== Targeted metabolite profile of feces from healthy male BALB/c mice ==

Fresh feces were collected from young adult male BALB/c mice that received only the carboxymethylcellulose vehicle by gavage for a week. The mice served as healthy controls in a study of dextran sulfate sodium colitis. The feces were freeze-dried, derivatized and measured with a targeted UPLC-MS/MS panel of roughly 160 microbial and host metabolites, including short-chain fatty acids, bile acids, amino acids, sugars and organic acids.

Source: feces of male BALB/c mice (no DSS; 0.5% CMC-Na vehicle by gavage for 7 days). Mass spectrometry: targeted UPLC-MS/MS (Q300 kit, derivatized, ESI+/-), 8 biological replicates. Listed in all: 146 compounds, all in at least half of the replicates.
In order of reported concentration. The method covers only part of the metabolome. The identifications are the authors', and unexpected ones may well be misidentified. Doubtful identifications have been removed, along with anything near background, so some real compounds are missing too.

  Linoleic acid
  Acetic acid
  Glucose
  Propionic acid
  Xylose
  Butyric acid
  Oleic acid
  Lysine
  Alanine
  Leucine
  alpha-Linolenic acid
  Glutamine
  Arginine
  Methylmalonic acid
  Succinic acid
  Serine
  Aspartic acid
  Lactic acid
  Glycine
  Proline
  Valine
  Phenylacetic acid
  Tyrosine
  Phenylalanine
  Isoleucine
  Methionine
  Pyroglutamic acid
  Docosahexaenoic acid
  Isobutyric acid
  Threonine
  Glutamic acid
  Ornithine
  Citrulline
  Valeric acid
  Ribulose
  N-Acetylglucosamine
  Histidine
  omega-Muricholic acid
  Creatine
  Isovaleric acid
  Rhamnose
  Nicotinic acid
  Arachidonic acid
  EPA
  Xylulose
  Ketoleucine
  beta-Muricholic acid
  2-Methylbutyric acid
  Malic acid
  4-Hydroxyphenylacetic acid
  Tryptophan
  Sarcosine
  Hydroxypropionic acid
  Citric acid
  Palmitoleic acid
  3-Methyl-2-oxovaleric acid
  2-Aminobutyric acid
  Hydrocinnamic acid
  Glyceric acid
  Myristic acid
  GABA
  Asparagine
  Glycolic acid
  Cholic acid
  3-Methyl-2-oxobutanoic acid
  Pentadecanoic acid
  Hydroxyphenyllactic acid
  Fumaric acid
  beta-Alanine
  Homoserine
  Hippuric acid
  Oxalic acid
  2-Oxoglutaric acid
  Dihomo-gamma-linolenic acid
  Hyodeoxycholic acid
  Lithocholic acid
  Caprylic acid
  gamma-Linolenic acid
  Fructose
  2-Hydroxybutyric acid
  3-Hydroxyphenylacetic acid
  Phenylpyruvic acid
  3-Hydroxybutyric acid
  FA 22:5
  4-Hydroxybenzoic acid
  Gluconolactone
  Adrenic acid
  Crotonic acid
  Azelaic acid
  7-Dehydrocholic acid
  3-Oxocholic acid
  Caproic acid
  Tauromuricholic acid
  Glutaric acid
  Aconitic acid
  Ursodeoxycholic acid
  Suberic acid
  2-Hydroxy-3-methylbutyric acid
  Lauric acid
  Isocitric acid
  Dimethylglycine
  Carnitine
  Phenyllactic acid
  Homovanillic acid
  Chenodeoxycholic acid
  Malonic acid
  Methylsuccinic acid
  Capric acid
  Tauro-muricholic acid
  Citramalic acid
  Isolithocholic acid
  N-Acetyltryptophan
  Dihydrocaffeic acid
  3-Hydroxyisovaleric acid
  Pipecolic acid
  Myristoleic acid
  Vanillic acid
  Taurohyodeoxycholic acid
  2-Hydroxyisobutyric acid
  Indole-3-propionic acid
  Nonanoic acid
  Benzoic acid
  3-(3-Hydroxyphenyl)-3-hydroxypropanoic acid
  Adipic acid
  Indole-3-acetic acid
  2-Hydroxy-2-methylbutyric acid
  3-Methyladipic acid
  Tauroursodeoxycholic acid
  Taurochenodeoxycholic acid
  Picolinic acid
  Threonic acid
  CAR 2:0
  Methylglutaric acid
  Itaconic acid
  Indole-3-carboxylic acid
  2-Hydroxyphenylacetic acid
  Citraconic acid
  S-Methylcysteine
  Heptanoic acid
  Norcholic acid
  2-Oxoadipic acid
  Cinnamic acid
  Glycodeoxycholic acid
  CAR 3:0
  Tartaric acid
  Glycochenodeoxycholic acid

Acetic, propionic and butyric acids, products of bacterial fermentation of dietary fibre, rank near the top alongside linoleic acid and glucose. Among bile acids, the rodent-specific omega- and beta-muricholic acids rank above cholic acid. Long-chain fatty acids such as linoleic and oleic acid probably come largely from the chow.